Title: Cer 14:0;O2/18:0

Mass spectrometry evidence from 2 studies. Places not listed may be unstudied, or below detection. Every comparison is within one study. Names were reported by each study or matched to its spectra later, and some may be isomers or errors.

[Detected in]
• embryo (Anopheles gambiae) — 1 study
• wing (Bombyx mori) — 1 study

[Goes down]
• embryos laid by blood-fed Anopheles gambiae females | 36-38 h vs 4-6 h after laying, dsGFP control embryos | 18x (n=3)